**Positive-mode metabolites of safflower rhizosphere soil in a soybean–safflower rotation in Yunnan**

Soil adhering to the roots of flowering safflower (Carthamus tinctorius) was collected from plots of a soybean–safflower rotation at Chenghai, Yunnan, China. Each plot sample pooled fifteen plants. Small molecules were surveyed by untargeted reverse-phase LC-MS in positive ion mode. Rhizosphere soil contains root exudates and sloughed root material as well as the metabolites of soil bacteria and fungi.

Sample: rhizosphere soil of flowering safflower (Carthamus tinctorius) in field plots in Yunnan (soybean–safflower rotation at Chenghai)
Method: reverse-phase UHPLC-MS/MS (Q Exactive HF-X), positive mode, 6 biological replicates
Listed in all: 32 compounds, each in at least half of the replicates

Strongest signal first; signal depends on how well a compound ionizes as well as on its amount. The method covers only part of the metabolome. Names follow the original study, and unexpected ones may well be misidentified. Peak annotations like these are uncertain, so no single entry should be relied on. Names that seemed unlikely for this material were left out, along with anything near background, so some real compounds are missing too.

Trehalose
Adenosine
LPC 18:2
LPC 18:1
Betaine
Gly-Pro
Leucine
Adenine
Pantothenic acid
Guanine
Phenylalanine
Proline
Uracil
Indole-3-carboxaldehyde
Pyroglutamic acid
5'-Methylthioadenosine
LPC 18:3
Choline
LPC 18:0
Thymine
LPE 16:1
Hypoxanthine
MG 18:1
Leu-Glu
Tyrosine
Glu-Leu
Tryptophan
Serine
Xanthine
Glycerophosphocholine
PC 34:2
LPE 18:2

Trehalose, a sugar that many soil microbes and fungi accumulate as a stress protectant, leads the list, followed by adenosine. Lysophosphatidylcholines and betaine also rank high.